# Root lipid levels across Arabidopsis IRE1 mutant and complemented lines with and without tunicamycin (negative-ion mode)

Arabidopsis seedlings were grown for 14 days on medium containing either tunicamycin, which blocks N-linked glycosylation in the endoplasmic reticulum and triggers ER stress, or the DMSO solvent alone. Four genotypes were compared: wild type, an ire1a ire1b double mutant lacking both IRE1 sensors of the unfolded protein response, and the double mutant complemented with either wild-type IRE1A or IRE1B. Root lipids were profiled by reverse-phase LC-MS in negative-ion mode.

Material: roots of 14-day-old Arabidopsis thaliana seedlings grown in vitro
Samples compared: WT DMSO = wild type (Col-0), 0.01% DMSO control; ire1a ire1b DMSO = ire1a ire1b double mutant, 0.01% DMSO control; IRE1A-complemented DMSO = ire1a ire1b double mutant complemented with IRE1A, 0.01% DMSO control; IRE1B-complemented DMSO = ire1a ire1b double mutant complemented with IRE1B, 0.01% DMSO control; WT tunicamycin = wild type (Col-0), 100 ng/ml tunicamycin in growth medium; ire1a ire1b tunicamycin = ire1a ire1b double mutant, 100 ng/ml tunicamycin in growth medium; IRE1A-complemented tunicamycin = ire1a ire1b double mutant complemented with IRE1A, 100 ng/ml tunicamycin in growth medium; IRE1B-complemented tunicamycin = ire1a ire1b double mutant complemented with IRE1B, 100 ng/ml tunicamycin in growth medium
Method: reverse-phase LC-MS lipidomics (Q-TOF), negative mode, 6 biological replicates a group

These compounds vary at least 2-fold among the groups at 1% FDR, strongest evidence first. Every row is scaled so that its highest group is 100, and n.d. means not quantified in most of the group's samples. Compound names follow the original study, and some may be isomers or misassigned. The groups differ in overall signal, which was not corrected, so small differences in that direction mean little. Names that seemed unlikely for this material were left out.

compound,WT DMSO,ire1a ire1b DMSO,IRE1A-complemented DMSO,IRE1B-complemented DMSO,WT tunicamycin,ire1a ire1b tunicamycin,IRE1A-complemented tunicamycin,IRE1B-complemented tunicamycin
PE 18:0_18:2,10,11,8,14,47,100,26,17
PE 16:0_18:2,27,23,18,25,79,100,47,31
PE 18:0_18:3,19,20,14,24,67,100,42,28
PE 16:0_18:3,33,28,23,30,87,100,54,37
PE 18:2_18:3,37,31,26,34,86,100,57,41
PE 18:2_18:2,36,31,26,32,88,100,57,37
PE 18:3_18:3,40,33,27,36,84,100,60,42
PG 16:0_18:1,17,12,8,13,96,100,45,30
Cer 18:1;O3/22:0;O,33,36,32,35,38,100,44,36
Cer 18:1;O3/24:0;O,33,37,35,37,40,100,51,43
LPE 18:2,12,15,11,15,33,100,52,15
Cer 18:1;O3/26:0;O,33,35,35,38,37,100,48,42
Tetracosyl p-coumarate,97,89,99,100,42,70,57,69
Docosyl ferulate,38,63,52,63,34,66,100,77
LPC 16:0,36,41,30,37,37,100,50,39
Tetracosyl caffeate,89,89,100,92,50,56,81,75
PG 16:0_18:3,32,28,22,32,89,100,56,40

Phosphatidylethanolamines and phosphatidylglycerols are higher in every tunicamycin-treated group, most strongly in the double mutant and least in the IRE1B-complemented line. Several trihydroxy ceramides, LPE 18:2 and LPC 16:0 also peak in the treated double mutant. Tetracosyl p-coumarate and tetracosyl caffeate are lower in all treated groups than in the untreated ones.